== Metabolites in neonatal piglet jejunum detected by positive-mode LC-MS ==

Mid-jejunum was collected from 15-day-old piglets three days after oral inoculation with porcine deltacoronavirus (PDCoV), a coronavirus that targets small-intestinal enterocytes, or with saline. Rinsed tissue was extracted in aqueous methanol and analysed by untargeted reverse-phase LC-MS in positive ion mode. Samples from infected and control animals are pooled.

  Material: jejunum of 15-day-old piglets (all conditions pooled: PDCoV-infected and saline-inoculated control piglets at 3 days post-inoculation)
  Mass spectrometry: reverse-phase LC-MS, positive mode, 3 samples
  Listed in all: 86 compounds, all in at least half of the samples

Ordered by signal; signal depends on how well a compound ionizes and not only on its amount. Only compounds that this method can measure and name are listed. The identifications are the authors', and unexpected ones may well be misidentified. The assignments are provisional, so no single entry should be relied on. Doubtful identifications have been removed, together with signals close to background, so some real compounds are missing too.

1. Choline
2. LPC 18:1
3. Creatine
4. Nicotinamide
5. CAR 18:0
6. Arginine
7. Carnitine
8. LPC O-16:0
9. Valine
10. CAR 4:0
11. LPE 18:1
12. LPE 18:0
13. Guanine
14. CAR 14:0
15. Inosine
16. Cytosine
17. CAR 5:0
18. Methionine
19. CAR 2:0
20. CAR 18:2
21. Histamine
22. Histidine
23. CAR 3:0
24. LPC 22:5
25. Guanosine
26. Phosphocholine
27. Dimethylarginine
28. Pipecolic acid
29. Oleoyl ethanolamide
30. Ile-Asp
31. Glycerophosphocholine
32. Stearoyl ethanolamide
33. Spermidine
34. LPE 16:1
35. 5'-Methylthioadenosine
36. CAR 6:0
37. Gly-Phe
38. Palmitoylethanolamide
39. LPC 17:0
40. Leucine
41. Glutathione
42. CAR 12:0
43. AMP
44. ADP
45. Gly-Leu
46. N8-Acetylspermidine
47. Phenylacetylglycine
48. Glycerol 3-phosphate
49. MG 16:0
50. Glycine
51. Phosphoethanolamine
52. S-Adenosylmethionine
53. Cholic acid
54. Glutathione disulfide
55. Thiamine
56. Linoleoyl ethanolamide
57. Glu-Met
58. Ornithine
59. Xanthosine
60. 2-Aminoadipic acid
61. Leu-Val
62. Dimethylglycine
63. Glu-Phe
64. Ile-Ala
65. Riboflavin
66. Cystine
67. MG 18:1
68. Ala-Phe
69. SDMA
70. FAD
71. Leu-Ile
72. CAR 10:0
73. N1-Acetylspermidine
74. N6,N6,N6-Trimethyllysine
75. Ile-Leu
76. Glycocholic acid
77. Phe-Pro
78. Phe-Ala
79. LPI 18:0
80. Glu-Tyr
81. Phe-Val
82. N2,N2-Dimethylguanosine
83. His-Phe
84. Leu-Trp
85. Phe-Tyr
86. FMN

Choline, lysophosphatidylcholine 18:1, creatine and nicotinamide give the largest signals. A series of acylcarnitines from acetyl- to stearoyl-carnitine is detected, consistent with fatty-acid transport into mitochondria in the intestinal wall. Because infected and control tissue are combined, the list is not a baseline for healthy piglet jejunum.